## TG 60:12

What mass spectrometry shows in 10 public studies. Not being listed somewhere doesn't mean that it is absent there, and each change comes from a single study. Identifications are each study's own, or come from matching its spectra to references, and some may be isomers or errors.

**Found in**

• blood plasma (Homo sapiens)  3 studies
• blood plasma (Gadus morhua)  1 study
• esophageal squamous cell carcinoma cells (Homo sapiens)  1 study
• blood serum (Homo sapiens)  1 study
• OVCAR-8 cells (Homo sapiens)  1 study
• blood plasma (Mus musculus)  1 study
• ovary (Mytilus edulis)  1 study
• testis (Mytilus edulis)  1 study
• ocean water column (microbial community)  1 study

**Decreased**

• MBOAT7 sgRNA vs non-targeting sgRNA, both with MMD overexpression [human OVCAR-8 ovarian carcinoma cells]: 1.7× (n=3)